Raphidocelis subcapitata metabolites after 24 h of 4900 µg/L sertraline versus solvent control

Sertraline, a selective serotonin reuptake inhibitor antidepressant found in urban waters, has been reported to cause chlorosis in the green microalga Raphidocelis subcapitata. Cultures were exposed to 4900 µg/L sertraline hydrochloride or to 0.01% DMSO solvent for 24 h under constant light. Whole well contents were then profiled by untargeted LC-MS.

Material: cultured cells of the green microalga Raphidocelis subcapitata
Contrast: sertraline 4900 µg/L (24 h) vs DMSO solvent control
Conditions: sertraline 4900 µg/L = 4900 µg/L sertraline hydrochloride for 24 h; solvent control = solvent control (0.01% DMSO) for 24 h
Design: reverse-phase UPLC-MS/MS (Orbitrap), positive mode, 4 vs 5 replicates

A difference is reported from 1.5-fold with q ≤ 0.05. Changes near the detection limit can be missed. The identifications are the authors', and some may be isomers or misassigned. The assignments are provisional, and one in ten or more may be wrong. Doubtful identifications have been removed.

Of 17 compounds tested, 9 were higher and 1 lower in “sertraline 4900 µg/L” than in “solvent control”.

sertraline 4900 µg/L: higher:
metabolite,factor,consistent replicates
Glu-Phe,14x,4/4
gamma-Glu-Tyr,10x,4/4
gamma-Glu-Leu,8.3x,4/4
gamma-Glu-Val,5.8x,4/4
Tryptophan,2.5x,4/4
Zeaxanthin,2.5x,4/4
Phenylalanine,2.2x,4/4
Adenosine,1.6x,4/4
AMP,1.6x,4/4

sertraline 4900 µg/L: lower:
metabolite,factor,consistent replicates
Pantothenic acid,1.8x,4/4

Glu-Phe and the gamma-glutamyl dipeptides of tyrosine, leucine and valine rise between about 6- and 14-fold. Such dipeptides are formed when the gamma-glutamyl group of glutathione is transferred to amino acids. The photoprotective xanthophyll zeaxanthin rises about 2.5-fold and pantothenic acid falls.